PC 18:1_22:5

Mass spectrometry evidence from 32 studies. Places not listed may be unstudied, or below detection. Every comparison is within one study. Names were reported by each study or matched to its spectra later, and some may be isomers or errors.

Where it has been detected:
  blood serum (Rattus norvegicus)  3 studies
  HCT116 cells (Homo sapiens)  2 studies
  liver (Mus musculus)  2 studies
  blood serum (Mus musculus)  2 studies
  liver (Bos grunniens)  1 study
  kidney marrow (Danio rerio)  1 study
  blood (Homo sapiens)  1 study
  blood plasma (Homo sapiens)  1 study
  blood serum (Homo sapiens)  1 study
  bronchoalveolar lavage fluid (Homo sapiens with Mycoplasma pneumoniae)  1 study
  iPSC-derived brain organoids (Homo sapiens)  1 study
  colorectal tumor (Homo sapiens)  1 study
  786-O xenograft tumor (Homo sapiens with Mus musculus)  1 study
  SH-SY5Y cells (Homo sapiens)  1 study
  follicular fluid (Homo sapiens)  1 study
  PANC-1 cells (Homo sapiens)  1 study
  breast cancer cell lines (Homo sapiens)  1 study
  feces (Mus musculus)  1 study
  skin wound (Mus musculus)  1 study
  MC3T3-E1 cells (Mus musculus)  1 study
  C2C12 cells (Mus musculus)  1 study
  milk (Mus musculus)  1 study
  blood plasma (Mus musculus)  1 study
  testis (Mus musculus)  1 study
  macrophages (Mus musculus)  1 study
  retina (Mus musculus)  1 study
  backfat (Sus scrofa)  1 study

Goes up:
  TOFA plus erastin vs erastin alone (8 h) [SV40 large T-immortalized mouse embryonic fibroblasts]: 2.4x (n=3)
  hepatocyte PGC-1α4 overexpression vs Alb-Cre control, females on MASLD diet [liver of female mice fed a high-fat, high-fructose, cholesterol-rich diet]: 3.2x (n=10)
  hepatocyte PGC-1α4 overexpression vs Alb-Cre control, males on MASLD diet [liver of male mice fed a high-fat, high-fructose, cholesterol-rich diet]: 2.7x (n=11)
  high-fat diet vs control diet (17 weeks), Klb floxed mice [liver of mice]: 3.7x (n=6)